# Fusobacterium mortiferum spent culture broth versus uninoculated brain heart infusion broth (positive ion mode)

Fusobacterium mortiferum, an obligately anaerobic gut bacterium, was grown anaerobically for a week in brain heart infusion broth. The spent medium was then compared with uninoculated broth by untargeted LC-MS. Increases reflect compounds released or made by the bacterium, and decreases reflect compounds consumed from the medium. The study proposed that 5-aminovaleric acid, a product of lysine breakdown, links this bacterium to colorectal tumour growth.

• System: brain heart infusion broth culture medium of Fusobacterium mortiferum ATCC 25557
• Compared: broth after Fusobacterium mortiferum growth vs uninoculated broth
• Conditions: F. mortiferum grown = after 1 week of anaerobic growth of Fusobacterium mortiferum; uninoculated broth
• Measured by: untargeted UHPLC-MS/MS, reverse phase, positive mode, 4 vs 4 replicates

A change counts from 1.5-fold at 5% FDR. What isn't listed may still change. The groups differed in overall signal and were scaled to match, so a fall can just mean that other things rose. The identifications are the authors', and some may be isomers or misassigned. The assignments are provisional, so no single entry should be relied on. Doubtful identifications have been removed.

Of 79 compounds tested, 11 were higher and 26 lower in “F. mortiferum grown” than in “uninoculated broth”.

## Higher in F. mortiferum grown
5-Aminopentanoic acid: 27×, 4/4 agree; Phosphoserine: 16×, 4/4 agree; Guanine: 3.5×, 4/4 agree; Glutamic acid: 2.7×, 4/4 agree; Valine: 2.6×, 4/4 agree; Carnitine: 2.4×, 4/4 agree; Pantothenic acid: 2.3×, 4/4 agree; Pyroglutamic acid: 2.1×, 4/4 agree; Histidine: 2.1×, 4/4 agree; dAMP: 1.9×, 4/4 agree; Xanthine: 1.9×, 4/4 agree.

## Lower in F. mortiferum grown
LPC 18:2: 58×, 4/4 agree; LPC 18:1: 28×, 4/4 agree; 5'-Methylthioadenosine: 24×, 4/4 agree; Ala-Leu: 6.9×, 4/4 agree; LPC 16:0: 6.4×, 4/4 agree; Adenosine: 4.6×, 4/4 agree; 2-Oxoglutaric acid: 4.5×, 4/4 agree; Threonine: 4.3×, 4/4 agree.
Inosine: 4.2×, 4/4 agree; Leu-Ala: 4×, 4/4 agree; Gly-Phe: 3.5×, 4/4 agree; GMP: 3.3×, 4/4 agree; Arginine: 3.2×, 4/4 agree; Serine: 3.1×, 4/4 agree; Leu-Pro: 3×, 4/4 agree; gamma-Glu-Leu: 3×, 4/4 agree.
Ala-Trp: 2.8×, 4/4 agree; Asp-Phe: 2.6×, 4/4 agree; Riboflavin: 2.5×, 4/4 agree; Ala-Tyr: 2.4×, 4/4 agree; Gly-Val: 2.3×, 4/4 agree; Pantetheine: 2.2×, 4/4 agree; Ala-Lys: 1.8×, 4/4 agree; 3'-AMP: 1.8×, 4/4 agree.
Dihydroorotic acid: 1.7×, 4/4 agree; Glutathione: 1.5×, 4/4 agree.

5-Aminopentanoic acid (5-aminovaleric acid), which anaerobes can form from lysine, rises strongly (about 27-fold). The falls are dominated by broth nutrients: lysophosphatidylcholines, many dipeptides, the nucleosides adenosine, inosine and 5'-methylthioadenosine, and amino acids such as threonine, arginine and serine. These are levels in the culture medium, not inside the cells.